# Thymol sulfate

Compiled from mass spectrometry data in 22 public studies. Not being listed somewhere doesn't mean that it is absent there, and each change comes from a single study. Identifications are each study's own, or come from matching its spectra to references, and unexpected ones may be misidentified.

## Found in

blood plasma (Homo sapiens)  13 studies
blood serum (Homo sapiens)  6 studies
urine (Homo sapiens)  3 studies
breast milk (Homo sapiens)  1 study
skin (Homo sapiens)  1 study

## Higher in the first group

ultra-processed diet vs unprocessed diet (2 weeks each, crossover), in urine (spot and 24-h) of adults in an inpatient feeding trial: 7.5x (n=20)

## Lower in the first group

transplant recipients at acute GVHD onset vs healthy sibling donors, in human EDTA blood plasma from adults in HLA-identical sibling stem cell transplant pairs: 2.8x (n=26)